Title: Aged mouse kidney lipids after ischaemia-reperfusion injury versus uninjured, positive-ion LC-MS/MS

In 12-month-old male C57BL/6J mice, one renal pedicle was clamped for 45 minutes and the kidney was collected 45 days later. These kidneys were compared with kidneys from unoperated mice of the same age. At this age, injured kidneys develop tertiary lymphoid tissues, chronic inflammation and fibrosis, and express more of the cholesterol-esterifying enzyme SOAT1. Lipids were measured by reverse-phase LC-MS/MS in positive ion mode.

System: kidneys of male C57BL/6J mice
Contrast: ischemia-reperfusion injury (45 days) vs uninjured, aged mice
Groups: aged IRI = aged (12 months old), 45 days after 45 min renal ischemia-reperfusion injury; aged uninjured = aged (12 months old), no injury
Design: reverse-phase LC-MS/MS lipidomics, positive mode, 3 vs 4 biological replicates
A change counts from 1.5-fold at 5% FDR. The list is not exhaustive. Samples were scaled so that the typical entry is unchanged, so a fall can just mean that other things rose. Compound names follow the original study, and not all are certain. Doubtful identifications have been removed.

Of 115 compounds compared, 10 were higher and 19 lower in “aged IRI” than in “aged uninjured”.

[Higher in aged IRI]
CE 20:2 — 13x, q=1e-06
CE 22:4 — 11x, q=7e-06
CE 22:6 — 4.5x, q=3e-05
CE 18:0 — 4.1x, q=2e-05
PC 14:0_16:0 — 2.1x, q=5e-05
CE 16:0 — 2.1x, q=0.0006
CE 20:3 — 2.1x, q=0.0002
CE 18:1 — 1.8x, q=0.002
DG 18:0_22:4 — 1.7x, q=0.0003
CE 20:4 — 1.5x, q=0.002

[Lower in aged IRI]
SHexCer 18:1;O2/22:0;O — 3x, q=0.0009
PE 16:0_20:5 — 2.7x, q=0.0002
LPC 22:6 — 2.4x, q=0.002
LPE 22:6 — 2.3x, q=0.002
DG 18:0_22:6 — 2.3x, q=0.0001
DG 16:0_22:6 — 2.2x, q=0.0003
PC 40:5 — 2.1x, q=0.01
PC 40:6 — 2.1x, q=0.005
CAR 20:4 — 2x, q=0.001
PE 18:2_22:6 — 2x, q=0.001
LPC 22:5 — 1.9x, q=0.007
LPC 20:5 — 1.8x, q=0.02
PE 16:1_20:4 — 1.7x, q=0.003
Cer 18:0;O2/22:0 — 1.7x, q=0.003
LPE 18:1 — 1.7x, q=0.02
DG 18:0_20:3 — 1.6x, q=0.02
DG 18:2_20:4 — 1.6x, q=0.02
DG 18:2_18:2 — 1.5x, q=0.02
DG 18:1_22:6 — 1.5x, q=0.02

Cholesteryl esters dominate the increases, led by CE 20:2 and CE 22:4, consistent with enhanced cholesterol esterification in the injured aged kidney. The decreases are led by polyunsaturated species, many carrying 22:6 or 20:5 chains, across DG, LPC, LPE, PC and PE classes, together with a sulfatide. Injured tissue contains immune-cell aggregates and fibrosis, so cell composition differs between the groups.